# TG 18:2_33:1

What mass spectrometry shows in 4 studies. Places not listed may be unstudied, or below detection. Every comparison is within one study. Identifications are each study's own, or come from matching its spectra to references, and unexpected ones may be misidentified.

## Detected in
• blood serum (Homo sapiens)	1 study
• blood plasma (Homo sapiens)	1 study
• breast cancer cell lines (Homo sapiens)	1 study
• EO771 cells (Mus musculus)	1 study

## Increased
• EDTA blood plasma of adults | 6 months after COVID-19 hospitalization vs healthy controls | 1.6x (n=28)
• mouse EO771 breast cancer cells | palmitoleic acid (5 µM, 2 days) vs DMSO | 3.1x (n=3)